**Small molecules identified in tobacco (Nicotiana tabacum) leaves by GC-TOF mass spectrometry**

Leaves were collected from four-week-old greenhouse tobacco plants. Some plants were untransformed and others carried a walnut UGT84A glycosyltransferase (JrGGT1 or JrGGT2) under a strong constitutive promoter. These enzymes are thought to attach glucose to gallic acid and related phenolic acids, which is the first committed step towards hydrolysable tannins. Extracts were derivatized and analysed by gas chromatography–mass spectrometry, a method suited to small polar primary metabolites rather than large glycosides or tannins.

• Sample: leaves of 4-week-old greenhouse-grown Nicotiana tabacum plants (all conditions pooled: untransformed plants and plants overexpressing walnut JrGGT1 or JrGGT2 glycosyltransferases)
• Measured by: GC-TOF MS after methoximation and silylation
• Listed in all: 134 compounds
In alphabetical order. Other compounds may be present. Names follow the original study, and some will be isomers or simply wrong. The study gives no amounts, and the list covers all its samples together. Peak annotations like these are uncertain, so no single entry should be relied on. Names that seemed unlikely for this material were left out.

• 2-Hydroxyglutaric acid
• 2-Isopropylmalic acid
• 2-Oxoglutaric acid
• 3-Hydroxybenzoic acid
• 4-Hydroxybenzoic acid
• 4-Hydroxycinnamic acid
• 5-Aminopentanoic acid
• Adenine
• Adenosine
• Alanine
• Arabitol
• Arachidic acid
• Ascorbic acid
• Asparagine
• Aspartic acid
• Benzoic acid
• beta-Alanine
• beta-Sitosterol
• beta-Tocopherol
• Caffeic acid
• Catechin
• Cellobiose
• Chlorogenic acid
• Citramalic acid
• Citric acid
• Citrulline
• Dehydroascorbic acid
• delta-Tocopherol
• Digalacturonic acid
• Erythritol
• Erythronic acid
• Erythronolactone
• Erythrose
• Ethanolamine
• Ferulic acid
• Fructose
• Fructose 1-phosphate
• Fructose 6-phosphate
• Fumaric acid
• GABA
• Galactaric acid
• Galactinol
• Galactitol
• Galactonic acid
• Galactose 6-phosphate
• Gallic acid
• gamma-Tocopherol
• Gentiobiose
• Glucaric acid
• Gluconic acid
• Gluconolactone
• Glucose
• Glucose 1-phosphate
• Glucose 6-phosphate
• Glucuronic acid
• Glutamic acid
• Glutamine
• Glyceric acid
• Glycerol
• Glycerol 2-phosphate
• Glycerol 3-galactoside
• Glycerol 3-phosphate
• Glycine
• Glycolic acid
• Guanine
• Guanosine
• Homoserine
• Hydroquinone
• Inositol 4-phosphate
• Isochlorogenic acid
• Isocitric acid
• Isoleucine
• Leucine
• Lignoceric acid
• Linoleic acid
• Linolenic acid
• Lysine
• Maleic acid
• Malic acid
• Malonic acid
• Maltose
• Maltotriose
• Mannonic acid
• Melibiose
• Methionine
• MG 16:0
• MG 18:0
• myo-Inositol
• Nicotianamine
• Nicotinamide
• Nicotine
• Nicotinic acid
• Octadecanol
• Oleic acid
• Pentitol
• Pentose
• Phenethylamine
• Phenylalanine
• Phosphate
• Phytol
• Proline
• Protocatechuic acid
• Putrescine
• Pyroglutamic acid
• Quinic acid
• Raffinose
• Ribitol
• Ribonic acid
• Ribose
• Salicylic acid
• Serine
• Shikimic acid
• Sinapic acid
• Sorbitol
• Spermidine
• Squalene
• Stigmasterol
• Succinic acid
• Sucrose
• Tartaric acid
• Threonic acid
• Threonine
• Threose
• Trehalose
• Triacontanol
• Tryptophan
• Tyramine
• Tyrosine
• Uracil
• Xylitol
• Xylonic acid
• Xylonolactone
• Xylose
• Xylulose

The list includes compounds typical of tobacco, such as nicotine and chlorogenic acid, together with shikimic and quinic acids and several hydroxybenzoic and hydroxycinnamic acids. 1-O-Galloyl-β-D-glucose, the expected product of the walnut enzymes, was not detected.